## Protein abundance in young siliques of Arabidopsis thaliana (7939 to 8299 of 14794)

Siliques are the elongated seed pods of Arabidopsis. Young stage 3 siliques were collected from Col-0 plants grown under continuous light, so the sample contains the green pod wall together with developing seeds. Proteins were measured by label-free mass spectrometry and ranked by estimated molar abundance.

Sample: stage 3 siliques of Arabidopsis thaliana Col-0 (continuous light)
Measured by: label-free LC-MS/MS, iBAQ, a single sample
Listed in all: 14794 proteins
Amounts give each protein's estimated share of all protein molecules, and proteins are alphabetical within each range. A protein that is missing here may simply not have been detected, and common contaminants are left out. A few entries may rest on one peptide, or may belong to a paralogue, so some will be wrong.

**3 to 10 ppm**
3AT2 (Coumaroyl-CoA:anthocyanidin 3-O-glucoside-6''-O-coumaroyltransferase 2) [Q9LR73]; 4CLL2 (4-coumarate--CoA ligase-like 2) [Q84P25]; AATL1 (Lysine histidine transporter-like 8) [Q9SX98]; ABA4 (Protein ABA DEFICIENT 4, chloroplastic) [Q8LFP9]; ABCB29 (ABC transporter B family member 29, chloroplastic) [Q9LZB8]; ADT3 (Arogenate dehydratase 3, chloroplastic) [Q9ZUY3]; AFB3 (Protein AUXIN SIGNALING F-BOX 3) [Q9LPW7]; AGD15 (Probable ADP-ribosylation factor GTPase-activating protein AGD15) [Q0WQQ1].
AIG2A (Protein AIG2 A) [P54121]; ALF4 (Aberrant root formation protein 4) [Q84VX3]; ALG12 (Dol-P-Man:Man(7)GlcNAc(2)-PP-Dol alpha-1,6-mannosyltransferase) [A8MR93]; ANL2 (Homeobox-leucine zipper protein ANTHOCYANINLESS 2) [Q0WV12]; AP1M1 (AP-1 complex subunit mu-1) [Q9SAC9]; ARAC9 (Rac-like GTP-binding protein ARAC9) [Q9XGU0]; ARF2 (Auxin response factor 2) [Q94JM3]; AS1 (Transcription factor AS1) [O80931].
At1g01930 (Uncharacterized protein At1g01930) [AT1G01930]; At1g03210 (Uncharacterized protein) [AT1G03210]; At1g04590 (PPR containing-like protein) [AT1G04590]; At1g06020 (Probable fructokinase-3) [Q9LNE4]; At1g06050 (Protein ENHANCED DISEASE RESISTANCE 2 C-terminal domain-containing protein) [AT1G06050]; At1g06840 (Probable LRR receptor-like serine/threonine-protein kinase At1g06840) [C0LGD7]; At1g09440 (non-specific serine/threonine protein kinase) [AT1G09440]; At1g13755 (Defensin-like protein 260) [Q9LMX3].
At1g16700 (NADH dehydrogenase [ubiquinone] iron-sulfur protein 8-B, mitochondrial) [Q9FX83]; At1g16960 (DC-UbP/UBTD2 N-terminal domain-containing protein) [AT1G16960]; At1g20540 (Transducin/WD40 repeat-like superfamily protein) [AT1G20540]; At1g21200 (F16F4.11 protein) [AT1G21200]; At1g21370 ((thale cress) hypothetical protein) [AT1G21370]; At1g22180 (CRAL-TRIO domain-containing protein) [AT1G22180]; At1g22910 (RNA-binding (RRM/RBD/RNP motifs) family protein) [AT1G22910]; At1g23205 ((thale cress) hypothetical protein) [AT1G23205].
At1g24267 (BZIP transcription factor, putative (DUF1664)) [AT1G24267]; At1g27050 (Uncharacterized protein At1g27050) [P0CJ66]; At1g27150 (T7N9.21) [AT1G27150]; AT1G28530; At1g30170 ((thale cress) hypothetical protein) [AT1G30170]; At1g31130 (Polyadenylate-binding protein 1-B-binding protein) [AT1G31130]; AT1G31490; At1g31940 (Cystic fibrosis transmembrane conductance regulator) [AT1G31940].
At1g44920 (T12C22.21 protein) [AT1G44920]; At1g47340 (F-box protein At1g47340) [Q0V7S0]; At1g48650 (DExH-box ATP-dependent RNA helicase DExH3) [F4HYJ7]; At1g51990 (O-methyltransferase family protein) [AT1G51990]; At1g55340 (Uncharacterized protein) [AT1G55340]; At1g55880 (cysteine synthase) [AT1G55880]; At1g58025 (DNA-binding bromodomain-containing protein) [AT1G58025]; At1g58060 (DExH-box ATP-dependent RNA helicase DExH7, chloroplastic) [F4I9Q5].
At1g59960 (NADP-dependent oxidoreductase domain-containing protein) [AT1G59960]; At1g60060 ((thale cress) hypothetical protein) [AT1G60060]; At1g62600 (Flavin-containing monooxygenase FMO GS-OX-like 4) [Q94BV5]; At1g63850 (BTB/POZ domain-containing protein At1g63850) [Q9CAJ9]; At1g64830 (Eukaryotic aspartyl protease family protein) [AT1G64830]; At1g64840 (F-box/kelch-repeat protein At1g64840) [Q9XIR1]; At1g66510 (AAR2 protein family) [AT1G66510]; At1g67720 (Probable LRR receptor-like serine/threonine-protein kinase At1g67720) [C0LGI2].
At1g71170 (Probable 3-hydroxyisobutyrate dehydrogenase-like 2, mitochondrial) [Q9C991]; At1g73390 (At1g73390) [AT1G73390]; At1g73650 (Steroid 5-alpha reductase C-terminal domain-containing protein) [AT1G73650]; At1g75230 (DNA glycosylase superfamily protein) [AT1G75230]; AT1G75640; At1g79080 (Pentatricopeptide repeat-containing protein At1g79080, chloroplastic) [A3KPF8]; At1g80540 (Envelope glycoprotein B) [AT1G80540]; At1g80640 (Probable receptor-like protein kinase At1g80640) [Q0V7T5].
At2g01080 (Expressed protein) [AT2G01080]; At2g03667 (Asparagine synthase family protein) [AT2G03667]; At2g04031 (Prolamin-like protein (DUF784)) [AT2G04031]; At2g14110 (Haloacid dehalogenase-like hydrolase (HAD) superfamily protein) [AT2G14110]; At2g17033 (Pentatricopeptide repeat-containing protein At2g17033) [Q8GWA9]; At2g19390 (Uncharacterized protein At2g19390) [AT2G19390]; At2g19970 (At2g19970) [AT2G19970]; At2g20410 (Expressed protein) [AT2G20410].
At2g25560 (At2g25560/F13B15.22) [AT2G25560]; At2g25730 (Zinc finger FYVE domain protein) [AT2G25730]; At2g26340 (Expressed protein) [AT2G26340]; At2g26920 ((thale cress) hypothetical protein) [AT2G26920]; At2g28540 (RNA binding (RRM/RBD/RNP motifs) family protein) [AT2G28540]; At2g29020 (At2g29020/T9I4.10) [AT2G29020]; At2g29580 (Zinc finger CCCH domain-containing protein 25) [Q9ZW36]; At2g35330 (Uncharacterized protein At2g35330) [AT2G35330].
At2g35736 (Uncharacterized protein) [AT2G35736]; At2g37300 (At2g37300) [AT2G37300]; At2g38430 (DUF7903 domain-containing protein) [AT2G38430]; At2g38900 (Serine protease inhibitor, potato inhibitor I-type family protein) [AT2G38900]; At2g39500 (Transmembrane protein) [AT2G39500]; At2g39805 (Protein YIP) [AT2G39805]; At2g40230 ((thale cress) hypothetical protein) [AT2G40230]; At2g40630 (Uncharacterized conserved protein (UCP030365)) [AT2G40630].
At2g42770 (Expressed protein) [AT2G42770]; At2g45250 (Uncharacterized protein At2g45250) [AT2G45250]; At2g46630 (Putative extensin) [AT2G46630]; At2g47020 (Peptide chain release factor 1, mitochondrial) [A2RVR7]; At2g47630 (Serine aminopeptidase S33 domain-containing protein) [AT2G47630]; At2g48090 (Uncharacterized protein) [AT2G48090]; At3g01185 (Prolamin-like protein (DUF784)) [AT3G01185]; At3g03140 (Uncharacterized protein At3g03140) [AT3G03140].
At3g03305 (Putative metallophosphoesterase At3g03305) [Q0WVZ1]; At3g06330 (RING/U-box superfamily protein) [AT3G06330]; At3g12030 (Calcium load-activated calcium channel) [AT3G12030]; At3g12180 (Protein cornichon homolog 1) [Q9C7D7]; At3g13440 (Methyltransferase small domain-containing protein) [AT3G13440]; At3g13630 (Uncharacterized protein) [AT3G13630]; At3g15900 ((thale cress) hypothetical protein) [AT3G15900]; At3g20240 (Probable mitochondrial adenine nucleotide transporter BTL1) [Q9LJX5].
At3g27050 (AT3g27050/MOJ10_14) [AT3G27050]; At3g46450 (SEC14 cytosolic factor family protein / phosphoglyceride transfer family protein) [AT3G46450]; At3g47850 (tRNA (Ile)-lysidine synthase) [AT3G47850]; At3g48800 ((thale cress) hypothetical protein) [AT3G48800]; At3g49310 (Uncharacterized protein At3g49310) [AT3G49310]; At3g49725 (GTP-binding protein At3g49725, chloroplastic) [Q0WTB4]; At3g50860 (AP-3 complex subunit sigma) [Q8VZ37]; At3g51580 ((thale cress) hypothetical protein) [AT3G51580].
At3g51620 (Uncharacterized protein At3g51620) [AT3G51620]; At3g51730 (Pulmonary surfactant-associated protein B) [AT3G51730]; At3g52100 (RING/FYVE/PHD-type zinc finger family protein) [AT3G52100]; At3g53630 (Uncharacterized protein) [AT3G53630]; At3g58530 (F-box protein At3g58530) [Q8LB33]; At3g59110 (non-specific serine/threonine protein kinase) [AT3G59110]; At3g60670 ((thale cress) hypothetical protein) [AT3G60670]; At3g60910 (S-adenosyl-L-methionine-dependent methyltransferases superfamily protein) [AT3G60910].
At3g61670 (Uncharacterized protein) [AT3G61670]; AT3G61980; At3g62180 (Plant invertase/pectin methylesterase inhibitor superfamily protein) [AT3G62180]; At3g63390 (Uncharacterized protein At3g63390) [AT3G63390]; At4g00300 (Malectin-like domain-containing protein) [AT4G00300]; At4g01000 (At4g01000) [AT4G01000]; AT4G02120; At4g07950 (DNA-directed RNA polymerase subunit) [AT4G07950].
At4g08685 (SAH7) [AT4G08685]; At4g10070 (KH domain-containing protein) [AT4G10070]; At4g13615 (At4g13612) [AT4G13615]; At4g15955 (Alpha/beta-Hydrolases superfamily protein) [AT4G15955]; At4g17280 (Cytochrome b561 and DOMON domain-containing protein At4g17280) [Q8VYH6]; AT4G17420; At4g18460 (D-aminoacyl-tRNA deacylase) [AT4G18460]; At4g20800 (Berberine bridge enzyme-like 17) [Q9SVG7].
AT4G21445; At4g22290 ((thale cress) hypothetical protein) [AT4G22290]; At4g22758 (Uncharacterized protein At4g22758) [Q56XJ7]; At4g22990 (SPX domain-containing membrane protein At4g22990) [Q93ZQ5]; At4g23470 (PLAC8 family protein) [AT4G23470]; At4g23540 (ARM repeat superfamily protein) [AT4G23540]; At4g28360 (Large ribosomal subunit protein uL22c) [AT4G28360]; AT4G30090.
At4g30330 (Small nuclear ribonucleoprotein E) [AT4G30330]; At4g33120 (Uncharacterized protein) [AT4G33120]; At4g36190 (At4g36190) [AT4G36190]; AT4G36980; At4g37440 (Uncharacterized protein At4g37440) [AT4G37440]; AT4G40000; AT5G01430; At5g01960 (RING/U-box superfamily protein) [AT5G01960].
At5g02970 (AT5g02970/F9G14_280) [AT5G02970]; At5g03560 (AT5g03560/F12E4) [AT5G03560]; AT5G04480; At5g04550 ((thale cress) hypothetical protein) [AT5G04550]; At5g05570 (V-SNARE coiled-coil homology domain-containing protein) [AT5G05570]; At5g07900 ((thale cress) hypothetical protein) [AT5G07900]; At5g08200 (At5g08200) [AT5G08200]; At5g09995 (Transmembrane protein) [AT5G09995].
At5g10070 (18S rRNA aminocarboxypropyltransferase) [AT5G10070]; At5g10710 (Uncharacterized protein AT5g10710) [AT5G10710]; At5g10900 (Serine/threonine-protein phosphatase 7 inactive homolog) [Q9LEV0]; At5g11550 (ARM repeat superfamily protein) [AT5G11550]; At5g12850 (Zinc finger CCCH domain-containing protein 56) [Q9LXV4]; At5g13310 ((thale cress) hypothetical protein) [AT5G13310]; At5g17280 ((thale cress) hypothetical protein) [AT5G17280]; At5g19900 (PRLI-interacting factor A) [AT5G19900].
At5g22050 ((thale cress) hypothetical protein) [AT5G22050]; AT5G22340; At5g23340 ((thale cress) hypothetical protein) [AT5G23340]; At5g23520 (Smr domain-containing protein) [AT5G23520]; At5g25770 (Alpha/beta-Hydrolases superfamily protein) [AT5G25770]; At5g26850 (AT5G26850 protein) [AT5G26850]; At5g35970 (AT5G35970 protein) [AT5G35970]; AT5G37530.
At5g37710 (Alpha/beta-Hydrolases superfamily protein) [AT5G37710]; At5g39090 (Uncharacterized protein) [AT5G39090]; At5g40450 (Uncharacterized protein At5g40450) [AT5G40450]; At5g42567 (Inhibitor/lipid-transfer protein/seed storage 2S albumin superfamily protein (DUF784)) [AT5G42567]; At5g43720 (rRNA-processing protein EFG1) [AT5G43720]; AT5G44060; At5g44860 ((thale cress) hypothetical protein) [AT5G44860]; At5g45880 (At5g45880) [AT5G45880].
AT5G46190; At5g46230 (Uncharacterized protein At5g46230) [AT5G46230]; At5g46560 (Man1-Src1p-carboxy-terminal domain protein) [AT5G46560]; At5g47430 (E3 ubiquitin ligase PQT3-like) [B9DFV2]; At5g47730 (CRAL-TRIO domain-containing protein) [AT5G47730]; At5g49900 (Non-lysosomal glucosylceramidase) [AT5G49900]; At5g50030 ((thale cress) hypothetical protein) [AT5G50030]; At5g50110 ((thale cress) hypothetical protein) [AT5G50110].
At5g51130 (Probable RNA methyltransferase At5g51130) [Q6NPC9]; AT5G51150; At5g53045 (At5g53043) [AT5G53045]; AT5G53150; AT5G53440; At5g55640 ((thale cress) hypothetical protein) [AT5G55640]; At5g56890 (Protein kinase superfamily protein) [AT5G56890]; AT5G58210.
At5g60590 (Threonylcarbamoyl-AMP synthase) [AT5G60590]; At5g61910 (DCD (Development and Cell Death) domain protein) [AT5G61910]; At5g62130 (Post-GPI attachment to proteins factor 3) [AT5G62130]; At5g62950 (DNA-directed RNA polymerase III subunit RPC9) [AT5G62950]; At5g63260 (Zinc finger CCCH domain-containing protein 67) [Q5RJC5]; At5g65540 (Transcription initiation factor TFIID subunit) [AT5G65540]; At5g65685 (starch synthase) [AT5G65685]; ATG8F (Autophagy-related protein 8f) [Q8VYK7].
ATXR4 (Histone-lysine N-methyltransferase ATXR4) [Q9FG08]; AUG1 (AUGMIN subunit 1) [F4IK01]; AVT3A (Amino acid transporter AVT3A) [Q9FKY3]; B'ETA (Serine/threonine protein phosphatase 2A 59 kDa regulatory subunit B' eta isoform) [Q9LU89]; B3GALT7 (Beta-1,3-galactosyltransferase 7) [Q6NQB7]; BBX18 (B-box zinc finger protein 18) [Q9SJU5]; BET12 (Bet1-like SNARE 1-2) [Q94CG2]; BGLU10 (Beta-glucosidase 10) [Q93ZI4].
BLH2 (BEL1-like homeodomain protein 2) [Q9SW80]; BTAF1 (TATA-binding protein-associated factor BTAF1) [B5BT18]; BUB1 (Mitotic checkpoint serine/threonine-protein kinase BUB1) [F4IVI0]; CBSCBSPB1 (CBS domain-containing protein CBSCBSPB1) [Q9FMV3]; CCME (Cytochrome c-type biogenesis protein CcmE homolog, mitochondrial) [Q96326]; CENPC (Centromere protein C) [Q66LG9]; CESA2 (Cellulose synthase A catalytic subunit 2 [UDP-forming]) [O48947]; CFM2 (CRM-domain containing factor CFM2, chloroplastic) [Q8L7C2].
CHR5 (Protein CHROMATIN REMODELING 5) [F4IV99]; CID8 (Polyadenylate-binding protein-interacting protein 8) [Q9C8M0]; CIPK23 (CBL-interacting serine/threonine-protein kinase 23) [Q93VD3]; CKL5 (Casein kinase 1-like protein 5) [Q9ZUP4]; CKL7 (Casein kinase 1-like protein 7) [Q9FFH8]; CLPX2 (CLP protease regulatory subunit CLPX2, mitochondrial) [F4K7F6]; COR413PM1 (Cold-regulated 413 plasma membrane protein 1) [Q9XIM7]; CRCK3 (Calmodulin-binding receptor-like cytoplasmic kinase 3) [Q9ASQ5].
CRL (Chromophore lyase CRL, chloroplastic) [Q9FI46]; CRSP (CO(2)-response secreted protease) [Q9LNU1]; CRY2 (Cryptochrome-2) [Q96524]; CSLB4 (Cellulose synthase-like protein B4) [O80891]; CSY1 (Citrate synthase 1, peroxisomal) [Q9LXS7]; CXE13 (Probable carboxylesterase 13) [Q9SMM9]; CXE20 (Carboxylesterase 20) [Q9LVB8]; CYP710A2 (Cytochrome P450 710A2) [O64698].
CYP71B2 (Cytochrome P450 71B2) [O65788]; CYP71B22 (Cytochrome P450 71B22) [Q9LTM1]; CYP89A2 (Cytochrome P450 89A2) [Q42602]; D6PKL1 (Serine/threonine-protein kinase D6PKL1) [Q9SUA3]; DDM1 (ATP-dependent DNA helicase DDM1) [Q9XFH4]; DEGP14 (Putative protease Do-like 14) [Q3E6S8]; DOF5.1 (Dof zinc finger protein DOF5.1) [Q9LZ56]; ECT11 [AT1G09810].
ELF5A-1 (Eukaryotic translation initiation factor 5A-1) [Q9XI91]; emb1974 [AT3G07060]; EXPA21 (Expansin-A21) [Q9FL81]; FAO4B (Long-chain-alcohol oxidase FAO4B) [Q94BP3]; FH7 (Formin-like protein 7) [Q9XIE0]; FIM1 (Fimbrin-1) [Q7G188]; FKGP (Bifunctional fucokinase/GDP-fucose pyrophosphorylase) [Q9LNJ9]; FLA9 (Fasciclin-like arabinogalactan protein 9) [Q9ZWA8].
FLZ6 (FCS-Like Zinc finger 6) [Q9SGZ8]; FRS8 (Protein FAR1-RELATED SEQUENCE 8) [Q9S793]; GAE2 (UDP-glucuronate 4-epimerase 2) [Q9LPC1]; GC4 (Golgin candidate 4) [Q8VYU6]; GH3.2 (Indole-3-acetic acid-amido synthetase GH3.2) [Q9SZT9]; GLO5 (Glycolate oxidase 3) [O49506]; GLX2-1 (Hydroxyacylglutathione hydrolase 1, mitochondrial) [O24495]; GNT2 (Alpha-1,6-mannosyl-glycoprotein 2-beta-N-acetylglucosaminyltransferase) [Q9FT88].
GUX3 (Putative UDP-glucuronate:xylan alpha-glucuronosyltransferase 3) [Q8W4A7]; GXM3 (Glucuronoxylan 4-O-methyltransferase 3) [Q9LQ32]; HCF107 (Protein high chlorophyll fluorescent 107) [Q8RWG2]; HISN5B (Imidazoleglycerol-phosphate dehydratase 2, chloroplastic) [O23346]; HPT1 (Homogentisate phytyltransferase 1, chloroplastic) [Q8VWJ1]; HXK3 (Hexokinase-3) [Q9LPS1]; IAN13 (Immune-associated nucleotide-binding protein 13) [Q9T0F4]; ICR5 (Interactor of constitutive active ROPs 5) [Q8VYU8].
JJJ1 (DNAJ protein JJJ1 homolog) [Q9C911]; JMJ22 (Arginine-specific demethylase JMJ22) [Q67XX3]; KCS5 (3-ketoacyl-CoA synthase 5) [Q9C6L5]; KIN7M (Kinesin-like protein KIN-7M, chloroplastic) [Q9SJU0]; KLCR2 (Protein KINESIN LIGHT CHAIN-RELATED 2) [Q9LII8]; KNAT3 (Homeobox protein knotted-1-like 3) [P48000]; LCBK1 (Sphingoid long-chain bases kinase 1) [Q9LRB0]; LCV1 (Protein LIKE COV 1) [Q8VY49].
LD (Homeobox protein LUMINIDEPENDENS) [Q38796]; LOG1 (Cytokinin riboside 5'-monophosphate phosphoribohydrolase LOG1) [Q8RUN2]; MED12 (Mediator of RNA polymerase II transcription subunit 12) [H3K2Y6]; MED30 (Mediator of RNA polymerase II transcription subunit 30) [Q9FMV4]; MED32 (Mediator of RNA polymerase II transcription subunit 32) [Q84VW5]; MEE14 (CCG-binding protein 1) [Q9XIM0]; MEX1 (Maltose excess protein 1, chloroplastic) [Q9LF50]; MORC1 (Protein MICRORCHIDIA 1) [Q84WV6].
MOT2 (Molybdate transporter 2) [Q0WP36]; MPK9 (Mitogen-activated protein kinase 9) [Q9LV37]; MUCI70 (Probable hexosyltransferase MUCI70) [Q9FZ97]; MYC3 (Transcription factor MYC3) [Q9FIP9]; NADK2 (NAD kinase 2, chloroplastic) [Q9C5W3]; NAT5 (Nucleobase-ascorbate transporter 5) [Q8RWE9]; NDX1 (Protein NEOXANTHIN-DEFICIENT 1) [Q8GWB2]; NET4B (Protein NETWORKED 4B) [Q84VY2].
NRPB6B (DNA-directed RNA polymerases II and V subunit 6B) [Q9SJ96]; OBE2 (Protein OBERON 2) [Q9LUB7]; OFUT6 (O-fucosyltransferase 6) [F4HSU3]; OR (Protein ORANGE, chloroplastic) [Q9FKF4]; ORC2 (Origin of replication complex subunit 2) [Q38899]; PAH1 (Phosphatidate phosphatase PAH1) [Q9SF47]; PAL4 (Phenylalanine ammonia-lyase 4) [Q9SS45]; PARP2 (Poly [ADP-ribose] polymerase 2) [Q11207].
PAT10 (Protein S-acyltransferase 10) [Q7XA86]; PCMP-H38 (Pentatricopeptide repeat-containing protein At5g48910) [Q9FI80]; PDF2 (Homeobox-leucine zipper protein PROTODERMAL FACTOR 2) [Q93V99]; PEX3-1 (Peroxisome biogenesis protein 3-1) [Q8LDG7]; PHL3 (Protein PHR1-LIKE 3) [Q8LAJ7]; PHOT1 (Phototropin-1) [O48963]; PLT4 (Probable polyol transporter 4) [Q0WUU6]; PME25 (Probable pectinesterase/pectinesterase inhibitor 25) [Q94CB1].
PME4 (Pectinesterase 4) [O80722]; POT13 (Potassium transporter 13) [Q8LPL8]; PPR4 (Pentatricopeptide repeat-containing protein At5g04810, chloroplastic) [Q0WMY5]; PPRD2 (Polyprenal reductase 2) [Q9SI62]; PRA1A3 (PRA1 family protein A3) [Q8W115]; PRP40B (Pre-mRNA-processing protein 40B) [F4JCC1]; PSI1 (Protein PSK SIMULATOR 1) [Q9XID5]; RBCX2 (Chaperonin-like RbcX protein 2, chloroplastic) [Q8L9X2].
RBP1 (RNA-binding protein 1) [Q9C652]; RD22 (BURP domain protein RD22) [Q08298]; RH25 (DEAD-box ATP-dependent RNA helicase 25) [Q94C75]; RPA1D (Replication protein A 70 kDa DNA-binding subunit D) [Q9FME0]; RPL35AD (Large ribosomal subunit protein eL33x) [P51422]; RPT2 (Root phototropism protein 2) [Q682S0]; SAC1 (Phosphatidylinositol-3-phosphatase SAC1) [Q7XZU3]; SAP2 (Zinc finger A20 and AN1 domain-containing stress-associated protein 2) [Q8H0X0].
SBT4.6 (Subtilisin-like protease SBT4.6) [Q9STF7]; SCPL17 (Serine carboxypeptidase-like 17) [Q9C7D6]; SCPL9 (Serine carboxypeptidase-like 9) [O64811]; SDH2-3 (Succinate dehydrogenase [ubiquinone] iron-sulfur subunit 3, mitochondrial) [Q9FJP9]; SEC16B (Protein transport protein SEC16B homolog) [Q9FGK8]; SGF29A (SAGA-associated factor 29 homolog A) [Q8RXY6]; SIN2 (Short integuments 2, mitochondrial) [Q8L607]; SLK1 (Probable transcriptional regulator SLK1) [Q0WVM7].
SOG1 (SUPPRESSOR OF GAMMA RESPONSE 1) [Q6NQK2]; SP1L5 (Protein SPIRAL1-like 5) [Q8LGD1]; SPH2 (S-protein homolog 2) [F4JLQ5]; SPI (Protein SPIRRIG) [F4HZB2]; SPX4 (SPX domain-containing protein 4) [Q94A21]; SQE1 (Squalene epoxidase 1) [Q9SM02]; SRK2B (Serine/threonine-protein kinase SRK2B) [Q9C958]; SRL1 (Pre-mRNA splicing factor SR-like 1) [Q8RWB1].
SYP41 (Tlg2p-like protein a) [O65359]; TAF14B (Transcription initiation factor TFIID subunit 14b) [Q9FH40]; TATC (Sec-independent protein translocase protein TATC, chloroplastic) [Q9SJV5]; THO1 (THO complex subunit 1) [Q93VM9]; UCH1 (Ubiquitin carboxyl-terminal hydrolase) [Q9FFF2]; UPL6 (E3 ubiquitin-protein ligase UPL6) [Q8RWB8]; VIII-2 (Myosin-2) [F4K0A6]; VPS3 (Vacuolar sorting protein 3) [F4I312].
VPS37-2 (Vacuolar protein-sorting-associated protein 37 homolog 2) [Q3EBL9]; VPS60-2 (Vacuolar protein sorting-associated protein 60.2) [Q9FMC5]; WDL6 (Protein WVD2-like 6) [Q0WSZ8]; WNK6 (Probable serine/threonine-protein kinase WNK6) [Q8S8Y8]; XI-H (Myosin-14) [F4JM19]; XI-I (Myosin-15) [Q0WPU1]; XPD (General transcription and DNA repair factor IIH helicase subunit XPD) [Q8W4M7]; XTH19 (Xyloglucan endotransglucosylase/hydrolase protein 19) [Q9M0D1].
YAK1 (Dual specificity protein kinase YAK1 homolog) [Q8RWH3].